## Taurolithocholic acid

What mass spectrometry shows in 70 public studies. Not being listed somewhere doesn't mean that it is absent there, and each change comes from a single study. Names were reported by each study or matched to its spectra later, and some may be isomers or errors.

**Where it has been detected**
- feces (Mus musculus); 15 studies
- liver (Mus musculus); 13 studies
- feces (Homo sapiens); 9 studies
- blood serum (Homo sapiens); 4 studies
- cecal contents (Mus musculus); 4 studies
- blood plasma (Homo sapiens); 2 studies
- colon contents (Mus musculus); 2 studies
- intestinal contents (Mus musculus); 2 studies
- feces (Rattus norvegicus); 2 studies
- liver (Rattus norvegicus); 2 studies
- jejunal contents (Sus scrofa); 2 studies
- jejunum (Bos grunniens); 1 study
- jejunum (Bos grunniens with Escherichia coli); 1 study
- jejunum (Bos grunniens with Escherichia coli with Pediococcus pentosaceus); 1 study
- feces (Bos taurus); 1 study
- blood plasma (Bos taurus); 1 study
- cecal contents (Gallus gallus); 1 study
- cecum (Gallus gallus); 1 study
- jejunal contents (Gallus gallus); 1 study
- umbilical cord blood (Homo sapiens); 1 study
- meconium (Homo sapiens); 1 study
- liver (Homo sapiens); 1 study
- feces (Manis javanica with Manis pentadactyla); 1 study
- duodenal contents (Mus musculus); 1 study
- jejunal contents (Mus musculus); 1 study
- ileal contents (Mus musculus); 1 study
- feces (Mus musculus with Rhizopus microsporus); 1 study
- colon (Mus musculus); 1 study
- blood serum (Mus musculus); 1 study
- intestine (Mus musculus); 1 study
- blood plasma (Mus musculus); 1 study
- feces (Panthera tigris altaica); 1 study
- colon (Rattus norvegicus); 1 study
- ileal contents (Rattus norvegicus); 1 study
- blood serum (Rattus norvegicus); 1 study
- blood serum (Sus scrofa); 1 study
- jejunal contents (Sus scrofa with Limosilactobacillus reuteri); 1 study
- colon contents (Sus scrofa); 1 study
- jejunal contents (Sus scrofa with Limosilactobacillus vaginalis); 1 study

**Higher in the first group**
- NAFLD-inducing high-fat diet vs normal diet, in feces of mice: 2.6-fold (n=6)
- phytosterols (500 mg/kg/day, 13 weeks) vs vehicle, both on a high-fat diet, in liver of male Sprague-Dawley rats with high-fat diet-induced hyperlipidemia: 23-fold (n=6)
- intermittent fasting vs control, in liver tissue of mice with MAFLD-associated hepatocellular carcinoma: 4.4-fold (n=5)

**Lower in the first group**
- day of calving vs 21 days prepartum, in blood plasma of multiparous Holstein dairy cows: 2.9-fold (n=22)
- DSS-induced colitis vs healthy control, in colon tissue of male C57BL/6 mice: 6.4-fold (n=6)
- cholestatic jaundice vs healthy, in feces of human infants: 5-fold (n=16)
- cholestatic jaundice vs impaired hepatic function, in feces of human infants: 8.9-fold (n=25)
- LPS-induced inflammation vs control, in liver of male C57BL/6 mice: 6.4-fold (n=6)

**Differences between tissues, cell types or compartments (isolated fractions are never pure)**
- colonic vs duodenal contents, control mice, in Mus musculus: 4.1-fold lower (n=6)